Metabolites in medium from human Ect1/E6E7 ectocervical cells cocultured with Lactobacillus crispatus

Ect1/E6E7 ectocervical epithelial cells, immortalized with HPV16 E6/E7, were exposed to live Lactobacillus crispatus at about 10^7 colony-forming units per well for 24 hours in antibiotic-free keratinocyte serum-free medium. L. crispatus dominates many healthy vaginal communities and acidifies its surroundings by producing lactic acid. The medium holds metabolites from both the human cells and the bacteria.

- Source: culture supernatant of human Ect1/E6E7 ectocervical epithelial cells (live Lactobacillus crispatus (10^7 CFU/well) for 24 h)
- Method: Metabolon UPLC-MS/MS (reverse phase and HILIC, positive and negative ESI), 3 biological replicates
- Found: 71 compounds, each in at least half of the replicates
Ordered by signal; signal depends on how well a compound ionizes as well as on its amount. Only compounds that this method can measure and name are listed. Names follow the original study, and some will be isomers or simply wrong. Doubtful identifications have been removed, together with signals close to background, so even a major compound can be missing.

1. Lactic acid
2. Succinic acid
3. Ornithine
4. 5'-Methylthioadenosine
5. 3-Methyl-2-oxobutanoic acid
6. Ketoleucine
7. Malic acid
8. Phenyllactic acid
9. Cytosine
10. ADMA or SDMA
11. Orotic acid
12. Cysteine-glutathione disulfide
13. N1-Acetylspermidine
14. N-Acetylglutamic acid
15. Imidazoleacetic acid
16. 3-Hydroxyisovaleric acid
17. Fumaric acid
18. Mevalonolactone
19. 2-Hydroxyisocaproic acid
20. N-Acetylalanine
21. N-Formylmethionine
22. Ribulose or Xylulose
23. 3-Hydroxybutyric acid
24. Deoxyuridine
25. 3-Hydroxyisobutyric acid
26. Butyric acid or Isobutyric acid
27. 4-Hydroxyphenyllactic acid
28. Thymine
29. Mevalonic acid
30. 3-Hydroxy-3-methylglutaric acid
31. N-Acetylaspartic acid
32. 2-Hydroxy-3-methylbutyric acid
33. 3-Methyl-2-oxovaleric acid
34. Imidazolelactic acid
35. Pyridoxamine
36. Guanidoacetic acid
37. MG 18:1	seen in 2 of 3
38. Mannitol or Sorbitol
39. 1-Methyladenine
40. 3-Hydroxyhexanoic acid	seen in 2 of 3
41. Ribose	seen in 2 of 3
42. Pseudouridine
43. 7-Methylguanine	seen in 2 of 3
44. Phosphoenolpyruvic acid
45. 4-Hydroxyphenylpyruvic acid
46. Indolelactic acid	seen in 2 of 3
47. Glycerophosphoglycerol
48. Azelaic acid	seen in 2 of 3
49. N-Acetylproline	seen in 2 of 3
50. Glycerol 3-phosphate
51. N-Lactoylleucine
52. Isovaleric acid	seen in 2 of 3
53. N-Lactoylhistidine
54. N-Lactoylvaline
55. Dihydroxyacetone phosphate
56. 4-Acetamidobutanoic acid	seen in 2 of 3
57. Phenylpyruvic acid
58. Guanine	seen in 2 of 3
59. Cyclo(His-Pro)	seen in 2 of 3
60. Indole-3-acetic acid
61. 3-Phosphoglyceric acid
62. Phe-Gly	seen in 2 of 3
63. Inosine
64. Cysteic acid	seen in 2 of 3
65. Pantoic acid	seen in 2 of 3
66. 5-Methyluridine
67. N-Lactoyl-phenylalanine
68. NAD+	seen in 2 of 3
69. Dihydrouridine	seen in 2 of 3
70. 2'-O-Methyluridine
71. Guanosine	seen in 2 of 3

Succinate ranks second after lactate, and several aromatic lactic acids appear: phenyllactate, 4-hydroxyphenyllactate, indolelactate and imidazolelactate, which lactobacilli form by reducing the keto acids of phenylalanine, tyrosine, tryptophan and histidine. Mevalonate and mevalonolactone are also detected. Host and bacterial contributions cannot be told apart in a shared supernatant.